DG 34:3

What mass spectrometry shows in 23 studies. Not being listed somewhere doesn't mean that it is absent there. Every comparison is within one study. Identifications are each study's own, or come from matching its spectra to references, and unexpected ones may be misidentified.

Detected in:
  blood plasma (Homo sapiens)  4 studies
  liver (Mus musculus)  3 studies
  blood serum (Mus musculus)  2 studies
  seedling (Arabidopsis thaliana)  1 study
  seed (Chenopodium album)  1 study
  seed (Chenopodium formosanum)  1 study
  seed (Chenopodium quinoa)  1 study
  skeletal muscle (Homo sapiens)  1 study
  heart left ventricle (Homo sapiens)  1 study
  neuroblastoma PDX-derived organoid cells (Homo sapiens)  1 study
  breast milk (Homo sapiens)  1 study
  feces (Homo sapiens)  1 study
  gingiva (Homo sapiens)  1 study
  OVCAR-8 cells (Homo sapiens)  1 study
  gastrocnemius muscle (Mus musculus)  1 study
  heart (Mus musculus)  1 study
  blood plasma (Mus musculus)  1 study
  epididymal white adipose tissue (Mus musculus)  1 study
  skeletal muscle (Mus musculus)  1 study
  visceral white adipose tissue (Mus musculus)  1 study
  embryonic stem cells (Mus musculus)  1 study
  brown adipose tissue (Mus musculus)  1 study

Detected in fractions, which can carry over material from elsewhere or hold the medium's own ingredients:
  hepatocytes, lipid droplets (Mus musculus)  1 study

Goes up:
  transplant recipients without GvHD (day 90) vs healthy sibling donors — EDTA blood plasma of adults — 1.6x (n=31)
  transplant recipients without GVHD (day 90) vs healthy sibling donors — human EDTA blood plasma from adults in HLA-identical sibling stem cell transplant pairs — 1.7x (n=30)
  transplant recipients at acute GVHD onset vs healthy sibling donors — human EDTA blood plasma from adults in HLA-identical sibling stem cell transplant pairs — 1.6x (n=26)
  MMD knockout (empty vector) vs non-targeting control — human OVCAR-8 ovarian carcinoma cells — 1.5x (n=3)

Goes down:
  high-fat diet vs standard diet, wild type — liver of adult male C57BL/6J mice — 1.7x (n=5)
  high-fat diet vs standard diet, NQO1 transgenic — liver of adult male C57BL/6J mice — 1.7x (n=5)
  high-fat diet vs standard diet, wild type — skeletal muscle of adult male C57BL/6J mice — 2x (n=5)